# Metabolites in untreated rat CTX TNA2 astrocytes

CTX TNA2 is an immortalized rat type 1 astrocyte line derived from cerebral cortex. Here the cells were grown in high-glucose DMEM with 10% fetal bovine serum without alcohol or drug, then detached with trypsin, washed and profiled by untargeted reverse-phase liquid chromatography–mass spectrometry in both ion modes. They are the untreated baseline for a study of how the Rho kinase inhibitor fasudil alters the astrocyte response to ethanol.

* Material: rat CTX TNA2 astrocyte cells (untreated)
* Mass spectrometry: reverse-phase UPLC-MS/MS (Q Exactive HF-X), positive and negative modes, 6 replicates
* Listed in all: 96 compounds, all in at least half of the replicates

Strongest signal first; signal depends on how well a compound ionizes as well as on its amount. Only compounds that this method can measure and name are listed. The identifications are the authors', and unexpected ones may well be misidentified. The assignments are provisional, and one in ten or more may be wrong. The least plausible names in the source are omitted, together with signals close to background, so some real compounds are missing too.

PC 16:0_18:1; PC 18:0_18:2; PC 16:0_16:1; Inosine; UMP; UDP-galactose; Hypoxanthine; Nicotinamide.
Isoleucine; Glutamic acid; LPE 18:1; PC 14:0_16:0; Malic acid; LPC 16:0; Phosphocholine; AMP.
Proline; LPC 18:1; LPE P-16:0; Ribose 1-phosphate; Glycerophosphocholine; GMP; PC 18:1_22:6; Taurine.
Sphinganine; Carnitine; LPC 16:1; LPE 20:4; LPE 16:0; Arginine; N-Acetylglucosamine 1-phosphate; FAD.
Sedoheptulose 7-phosphate; LPE 22:6; PE 16:0_18:1; LPE 18:0; 3-Hydroxybutyric acid; CMP; N-Acetylneuraminic acid; CAR 2:0.
Glutamine; LPE 22:5; LPC 14:0; Pantothenic acid; Succinic acid; LPE 16:1; Adenosine; CDP-choline.
Xanthosine; Xanthosine 5'-monophosphate; ADMA; Citric acid; Uridine; GDP-fucose; LPE 20:3; LPC 22:6.
LPC 18:2; LPE 18:2; gamma-Glu-Gly; PE 16:1_18:1; S-Adenosylhomocysteine; PE 22:6_P-18:1; Cysteine-glutathione disulfide; N-Acetylputrescine.
IMP; NAD+; LPE 22:4; CDP-ethanolamine; gamma-Glu-Leu; Cer 18:1;O2/16:0; Cystine; Tyrosine.
PE 16:0_22:5; N-Acetylalanine; NMN; dTMP; Glu-Ala; Spermine; 2-Aminoadipic acid; Pantetheine 4'-phosphate.
Histidine; 5-Methyltetrahydrofolic acid; Thymine; PE 20:5/P-16:0; 2-Methylbutyrylcarnitine; gamma-Glu-Cys; Tryptophan; Asparagine.
Phenylalanine; Pyridoxine; N6-Acetyllysine; Phosphoenolpyruvic acid; CAR 6:0; Ala-Phe; Leu-Ala; Glutathione.

Membrane phosphatidylcholines lead the ranking, PC 16:0_18:1 above all, followed by nucleosides and nucleotides such as inosine, UMP and UDP-galactose. Many lysophosphatidylcholines and lysophosphatidylethanolamines are also detected, including the plasmalogen LPE P-16:0. Signal intensity in untargeted mass spectrometry depends strongly on how well each compound ionizes, so ranks across chemical classes are only a rough guide to amount. The six replicates are separate culture dishes of one cell line, not independent animals.